## Lipids of whole wild-type N2 Caenorhabditis elegans young adults

Wild-type N2 Bristol nematodes were synchronized by bleaching, grown on nematode growth medium agar with Escherichia coli OP50 as their only food, and harvested as first-day adults. Each culture was pooled, snap-frozen and extracted with methanol and MTBE. Lipids were then measured by reversed-phase liquid chromatography with ion mobility and time-of-flight mass spectrometry in positive mode. The worms were part of an inter-laboratory trial testing how far culture conditions in different laboratories affect C. elegans lipid profiles.

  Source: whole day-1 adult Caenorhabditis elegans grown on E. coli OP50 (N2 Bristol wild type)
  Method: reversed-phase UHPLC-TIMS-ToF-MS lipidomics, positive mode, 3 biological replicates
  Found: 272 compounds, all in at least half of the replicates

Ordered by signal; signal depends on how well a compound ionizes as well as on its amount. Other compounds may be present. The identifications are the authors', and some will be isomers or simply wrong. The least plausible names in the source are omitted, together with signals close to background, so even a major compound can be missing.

  PC 38:6
  PC 20:5_20:5
  PC 36:2
  PC 38:5
  PC 37:6
  PC 35:2
  PC 40:8
  TG 53:3
  TG 50:2
  TG 52:3
  PC 39:6
  PC 34:2
  TG 52:2
  TG 54:3
  PC 35:5
  PC 36:3
  PC 37:5
  PC 38:8
  TG 51:3
  TG 51:2
  PC 38:4
  PC 38:7
  PC 36:6
  TG 49:2
  PC 36:5
  PC 37:2
  TG 48:2
  TG 50:3
  PC 35:3
  PC 33:1
  PE O-36:1
  TG 55:3
  TG 53:2
  PC 36:4
  PC 35:1
  TG 49:1
  PC 39:5
  PC 34:1
  PC 40:7
  TG 47:1
  PC 34:3
  TG 49:3
  TG 48:1
  PC 37:4
  PE 38:5
  PE 37:5
  TG 54:2
  PC 34:5
  TG 51:1
  PE 38:6
  PC 33:2
  PC 37:3
  PC 39:8
  PC 35:4
  PC 37:7
  PC 40:6
  TG 47:2
  PC 32:1
  LPC 18:1
  LPC 17:1
  LPC 20:4
  TG 53:4
  PC 36:1
  PC 38:2
  TG 46:1
  PC 34:4
  PC 37:1
  TG 50:1
  PE 36:2
  PE 36:1
  PC 39:4
  TG 51:4
  TG 47:0
  PC 39:7
  TG 47:3
  PC 31:1
  PE 36:5
  TG 56:7
  TG 55:7
  TG 52:1
  PC 33:3
  PC 35:6
  TG 52:4
  LPC 20:3
  PC 36:7
  PE O-35:1
  PC 32:2
  TG 54:4
  TG 55:5
  SM 39:1;O2
  LPC 18:2
  TG 54:5
  SM 40:1;O2
  TG 56:3
  PC 38:3
  TG 55:2
  PE 36:3
  PE 35:2
  TG 54:7
  TG 55:6
  PE 35:1
  TG 46:3
  LPC 16:1
  TG 55:4
  PC O-36:1
  PC 32:0
  LPC 19:1
  PC 35:0
  LPC 15:0
  PE 34:2
  LPC 16:0
  PE O-37:1
  PC 38:1
  TG 46:0
  LPC 18:3
  TG 53:1
  PC 36:8
  PC 36:0
  PE 37:1
  PE O-36:2
  PE 36:4
  PE 34:1
  PE 38:4
  TG 56:5
  PC 39:2
  PE O-37:2
  PC 33:0
  PC 30:0
  PE O-38:3
  TG 48:0
  TG 49:0
  TG 53:7
  PC 31:0
  PC 34:0
  PC 33:4
  TG 56:6
  LPE 18:1
  TG 58:11
  PE O-38:5
  PE 39:5
  PC 40:5
  PE 35:3
  TG 54:6
  PC 34:6
  LPC 18:0
  PC 32:3
  TG 56:8
  SM 41:1;O2
  DG 18:1_20:5
  SM 33:1;O2
  PE 32:1
  PC 30:1
  TG 48:4
  PE 37:3
  PE O-38:2
  PE 38:1
  PE 39:6
  TG 52:6
  TG 58:10
  SM 34:1;O2
  PC O-36:2
  SM 38:1;O2
  PE 37:2
  TG 52:7
  PE 34:3
  PE 33:2
  TG 57:5
  TG 56:4
  TG 50:0
  PC O-38:5
  PE 37:4
  PC O-37:2
  LPC 18:4
  PE 38:2
  TG 56:2
  SM 39:0;O2
  TG 57:11
  LPC 14:0
  TG 54:8
  TG 58:9
  TG 47:4
  PC 39:1
  PE 37:6
  PE 35:5
  PC 33:5
  PE 38:3
  PE O-38:4
  LPC 20:1
  TG 57:6
  TG 55:9
  TG 57:3
  LPE 18:0
  PC 29:0
  LPC 15:1
  TG 57:10
  TG 55:10
  PC 40:3
  PC O-38:6
  PC 37:0
  TG 51:0
  LPC 19:2
  LPE 16:0
  PE 31:1
  PC 39:3
  PE 34:4
  LPE 17:0
  PE 39:3
  LPC 17:2
  PE 38:7
  PE 39:1
  SM 35:1;O2
  PE 35:4
  TG 57:4
  PS 38:5
  SM 42:1;O2
  PE 40:6
  Cer 39:0;O2
  TG 54:9
  PE 40:8
  PE O-34:1
  TG 53:8
  TG 46:4
  TG 56:11
  PC O-37:5
  TG 57:2
  LPC 17:0
  PE 31:0
  PE 32:2
  PC O-39:6
  LPC 16:2
  TG 59:11
  PC 41:3
  PC 40:2
  Cer 41:0;O2
  SM 41:0;O2
  PC O-35:1
  PC 29:1
  TG 58:8
  PE 34:5
  LPE 20:4
  TG 52:0
  DG 20:1_20:5
  SM 40:0;O2
  PE 38:8
  PE 32:0
  PE 35:0
  PE O-37:5
  TG 59:10
  LPE 17:1
  PC 40:1
  DG 19:0_20:5
  PE O-38:1
  PE 33:3
  PC 32:4 | found in 2 of 3
  PE 39:2
  PE 39:4
  Cer 40:0;O2
  PE O-35:2
  PE 36:6
  LPE 18:2
  SM 36:1;O2
  PE 40:7
  PC 28:1
  PC 28:0
  TG 46:5
  PE O-34:2
  PE 30:1
  PI 38:6
  PI 38:5
  PE 30:0
  PE 32:3
  PS 38:4

Phosphatidylcholines and triacylglycerols fill most of the top ranks. The highly unsaturated PC 20:5_20:5 is among them, in line with eicosapentaenoic acid being a major fatty acid in C. elegans, and many species have odd total carbon numbers, which fits the worm's branched-chain fatty acids and the cyclopropane fatty acids it takes up from E. coli. Ionization efficiency differs between lipid classes in positive mode, so ranks are most meaningful within a class, such as among the PCs, and PEs may look less abundant than they are.